**PC 28:1**

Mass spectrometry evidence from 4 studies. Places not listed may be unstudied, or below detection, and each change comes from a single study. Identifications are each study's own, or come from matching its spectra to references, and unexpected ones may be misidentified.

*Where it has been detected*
  young adult (Caenorhabditis elegans)	1 study
  foreskin fibroblasts (Homo sapiens)	1 study
  neuroblastoma PDX-derived organoid cells (Homo sapiens)	1 study
  cultured cells (Saccharomyces cerevisiae)	1 study